Title: Cyclo(Ile-Pro)

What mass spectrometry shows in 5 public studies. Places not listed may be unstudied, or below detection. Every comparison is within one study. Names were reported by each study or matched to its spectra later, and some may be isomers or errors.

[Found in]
• cultured cells (Bacillus siamensis); 1 study
• jejunal contents (Gallus gallus); 1 study
• saliva (Homo sapiens); 1 study
• cultured cells (Klebsiella pneumoniae); 1 study
• cultured cells (Proteus mirabilis); 1 study